Metabolites detected in human serum from patients with gallbladder cancer or gallstone disease (negative ion mode)

Serum from patients with gallbladder cancer, with or without gallstones, and from patients with benign gallstone disease was profiled by untargeted reverse-phase liquid chromatography–mass spectrometry in negative ionization mode. Gallstone disease is a common benign condition and a known risk factor for gallbladder cancer. This list gives the compounds the authors reported across all patients together, without amounts.

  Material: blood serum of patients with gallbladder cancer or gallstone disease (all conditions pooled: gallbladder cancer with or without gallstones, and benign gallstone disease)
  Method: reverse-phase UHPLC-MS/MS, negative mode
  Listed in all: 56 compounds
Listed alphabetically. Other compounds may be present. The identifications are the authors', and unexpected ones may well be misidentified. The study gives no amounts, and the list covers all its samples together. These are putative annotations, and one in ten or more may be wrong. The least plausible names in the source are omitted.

2-Hydroxyisocaproic acid (tentative); 2-Methylcitric acid; 2-Methylcitric acid (tentative); 3-(3-Hydroxyphenyl)propanoic acid (tentative); 4-Hydroxyphenyllactic acid (tentative); 4-Pyridoxic acid (tentative); Arachidonic acid (tentative); Azelaic acid (tentative); Cholic acid (tentative); cis-Aconitic acid (tentative); Citramalic acid (tentative); Citric acid (tentative); CMPF (tentative); Deoxycholic acid (tentative); gamma-Glu-Leu (tentative); gamma-Glu-Tyr (tentative); Gluconic acid (tentative); Glucose (tentative); Glutamine (tentative); Glyceric acid (tentative); Glycochenodeoxycholic acid (tentative); Glycocholic acid (tentative); Hippuric acid (tentative); Histidine (tentative); Indolelactic acid (tentative); Malic acid (tentative); Octadecanedioic acid (tentative).
Ornithine (tentative); p-Cresol glucuronide (tentative); Pantothenic acid (tentative); Paraxanthine (tentative); PE 16:0_16:1 (tentative); PE 16:0_18:2 (tentative); PE 16:0_18:3 (tentative); PE 16:0_20:4 (tentative); PE 16:0_22:6 (tentative); PE 18:0_18:1 (tentative); PE 18:0_18:2 (tentative); PE 18:0_20:3 (tentative); PE 18:0_20:4 (tentative); PE 18:1_22:6 (tentative); PE O-16:1_20:4 (tentative); PE O-16:1_20:5 (tentative); PE O-18:1_18:2 (tentative); PE P-18:0/20:3 (tentative); Phenylacetylglutamine (tentative); Phenyllactic acid (tentative); Sebacic acid (tentative); Suberic acid (tentative); Taurine (tentative); Threonic acid (tentative); Threonine (tentative); Uric acid (tentative); Uridine.
Valine (tentative); Xanthine (tentative).

Several bile acids are among the names, both free (cholic and deoxycholic acid) and glycine-conjugated (glycocholic and glycochenodeoxycholic acid), as are products of gut microbial metabolism such as hippuric acid, p-cresol glucuronide, phenylacetylglutamine and indolelactic acid. Citric acid cycle intermediates (citric, cis-aconitic and malic acid) and a series of diacyl and ether-linked phosphatidylethanolamines also appear. Most identifications are tentative, based on spectral matching.